# Urobilin

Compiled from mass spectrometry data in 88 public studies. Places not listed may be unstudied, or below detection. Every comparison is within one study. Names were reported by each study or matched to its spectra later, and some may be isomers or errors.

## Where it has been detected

- feces (Mus musculus) [27 studies]
- feces (Homo sapiens) [12 studies]
- blood plasma (Homo sapiens) [8 studies]
- cecal contents (Mus musculus) [6 studies]
- colon contents (Mus musculus) [6 studies]
- urine (Homo sapiens) [5 studies]
- blood serum (Homo sapiens) [4 studies]
- intestinal contents (Mus musculus) [2 studies]
- colon (Mus musculus) [2 studies]
- feces (Rattus norvegicus) [2 studies]
- cecal content (Rattus norvegicus) [2 studies]
- jejunal contents (Bos taurus) [1 study]
- feces (Bos taurus) [1 study]
- meconium (Homo sapiens) [1 study]
- colon (Macaca fascicularis) [1 study]
- feces (Mus musculus with Rhizopus microsporus) [1 study]
- colonic contents (Mus musculus) [1 study]
- gut contents (Mus musculus) [1 study]
- liver (Mus musculus) [1 study]
- colonic contents (Ovis aries) [1 study]
- feces (Ovis aries) [1 study]
- colon (Rattus norvegicus) [1 study]
- blood serum (Rattus norvegicus) [1 study]
- colon contents (Sus scrofa) [1 study]
- feces (Trachemys scripta elegans) [1 study]

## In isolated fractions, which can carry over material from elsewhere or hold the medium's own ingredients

- urine, extracellular vesicles (Homo sapiens) [1 study]

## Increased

- fecal microbiota transplantation vs none after antibiotics, both PRV-infected (2 dpi) [feces of mice]: 5.4x (n=4)

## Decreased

- DSS-induced colitis vs healthy control [cecal contents of C57 mice]: 2.1x (n=8)
- DSS-induced colitis vs healthy [colonic contents of male C57BL/6 mice]: 10x (n=8)
- DSS-induced colitis vs healthy [feces of mice]: 10x (n=9)
- pseudorabies virus infection (2 dpi) vs uninfected [feces of mice]: 7.7x (n=4)
- antibiotic treatment vs none, both PRV-infected (2 dpi) [feces of mice]: 35x (n=4)
- antibiotic treatment vs untreated [feces of female C57BL/6J mice]: quantified only in control (n=8)